== MLCL 56:6 ==

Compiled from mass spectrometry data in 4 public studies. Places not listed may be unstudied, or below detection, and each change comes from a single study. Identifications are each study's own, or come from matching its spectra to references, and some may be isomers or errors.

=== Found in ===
• heart left ventricle (Homo sapiens) [1 study]
• gastrocnemius muscle (Mus musculus) [1 study]
• heart (Mus musculus) [1 study]
• brown adipose tissue (Mus musculus) [1 study]

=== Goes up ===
• heart of mice | Taz knockout vs wild type, both on control chow | 7.2-fold (n=6)